Metabolites annotated in grapevine (Vitis vinifera) leaves by positive-mode LC-MS

Leaves of Riesling, Cabernet Sauvignon and progeny from their cross were collected from cuttings heat-shocked for 3 h in growth chambers and from field vines on hot days, together with unstressed controls. Extracts were analysed by untargeted liquid chromatography–mass spectrometry in positive ionization mode. Compounds were annotated by spectral library matching, which gives tentative identities.

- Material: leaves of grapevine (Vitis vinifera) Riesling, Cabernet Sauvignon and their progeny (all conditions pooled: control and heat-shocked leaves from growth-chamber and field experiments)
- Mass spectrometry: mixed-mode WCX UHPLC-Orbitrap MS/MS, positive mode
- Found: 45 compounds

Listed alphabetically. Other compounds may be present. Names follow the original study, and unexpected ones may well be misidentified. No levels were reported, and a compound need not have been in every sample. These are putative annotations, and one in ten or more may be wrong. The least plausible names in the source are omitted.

- 4-Hydroxycinnamic acid
- 5'-Methylthioadenosine
- Abscisic acid
- Adenine
- Adenosine
- AMP
- Arginine
- Ascorbic acid
- Aspartic acid
- Caffeic acid
- Choline
- Ferulic acid
- gamma-Glu-Cys
- Glucose 1-phosphate
- Glutamic acid
- Glutamine
- Glutathione
- Glycerophosphocholine
- Guanosine
- Histidine
- Hypoxanthine
- Isoquercitrin
- Kaempferol 3-glucuronide
- Myricetin 3-O-hexoside
- N-Acetylglutamic acid
- Pantothenic acid
- Phenylalanine
- Pipecolic acid
- Procyanidin B1
- Procyanidin B2
- Proline
- Pyroglutamic acid
- Quercetin 3-O-glucuronide
- Resveratrol
- Riboflavin
- Rutin
- S-Adenosylmethionine
- Salicylic acid
- Spermidine
- Taxifolin
- Threonine
- Trigonelline
- Tryptophan
- Tyrosine
- Valine

Positive mode picks up many nitrogen-containing compounds, including amino acids such as proline and arginine, the polyamine spermidine, S-adenosylmethionine, choline and trigonelline. The list also includes the stilbene resveratrol and flavonol glycosides such as rutin and quercetin glucuronide. It further includes the stress-related hormones abscisic acid and salicylic acid. Identities rest mostly on library matching, so closely related isomers cannot be distinguished with certainty.